**Polar metabolites in fission yeast under glucose starvation (0.02%) compared with standard 2% glucose**

Schizosaccharomyces pombe was grown in EMM2 minimal medium with 0.02% (1.1 mM) glucose and compared with cells in the standard 2% (111 mM). At 1.1 mM most cells are quiescent and only a small fraction divide. Trehalose is a disaccharide that yeasts store and use as a stress protectant. Polar metabolites were measured by HILIC LC-MS in negative ion mode.

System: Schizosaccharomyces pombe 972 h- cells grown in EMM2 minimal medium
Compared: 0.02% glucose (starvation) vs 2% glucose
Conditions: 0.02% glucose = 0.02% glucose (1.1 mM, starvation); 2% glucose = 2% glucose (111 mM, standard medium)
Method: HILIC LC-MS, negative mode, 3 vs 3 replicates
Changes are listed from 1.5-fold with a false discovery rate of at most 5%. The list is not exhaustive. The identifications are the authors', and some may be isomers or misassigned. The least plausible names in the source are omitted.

Of 18 compounds compared, 4 were higher and 6 lower in “0.02% glucose” than in “2% glucose”.

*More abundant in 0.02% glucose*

| metabolite | fold | same direction in |
| --- | --- | --- |
| Trehalose | 210x | 3/3 |
| Xanthosine | 3.8x | 3/3 |
| Inosine | 2.1x | 3/3 |
| UDP-N-acetylglucosamine | 1.9x | 3/3 |

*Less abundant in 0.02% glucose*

| name | fold | same direction in |
| --- | --- | --- |
| Fructose 1,6-bisphosphate | 180x | 3/3 |
| Fructose 6-phosphate | 13x | 3/3 |
| Glycerophosphoinositol | 7x | 3/3 |
| Glutathione | 6.5x | 3/3 |
| Glucose 6-phosphate | 3.2x | 3/3 |
| Glycerophosphoethanolamine | 2.2x | 3/3 |

Trehalose rises about 200-fold. Fructose 1,6-bisphosphate falls by a similar factor, and fructose 6-phosphate falls 13-fold, consistent with reduced upper-glycolytic activity. Reduced glutathione falls, while the nucleosides xanthosine and inosine rise modestly.